Title: PC 35:0

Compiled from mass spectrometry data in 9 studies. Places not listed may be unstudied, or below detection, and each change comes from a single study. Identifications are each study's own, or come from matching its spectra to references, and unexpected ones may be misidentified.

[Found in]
* wing (Bombyx mori) — 1 study
* young adult (Caenorhabditis elegans) — 1 study
* Huh7 cells (Homo sapiens) — 1 study
* blood plasma (Homo sapiens) — 1 study
* blood serum (Homo sapiens) — 1 study
* breast milk (Homo sapiens) — 1 study
* esophageal squamous cell carcinoma cells (Homo sapiens) — 1 study
* gastrocnemius muscle (Mus musculus) — 1 study
* brown adipose tissue (Mus musculus) — 1 study

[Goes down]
* ApoD2 knockout vs wild type — wings of Bombyx mori pupae at stage P3 — 1.8-fold (n=4)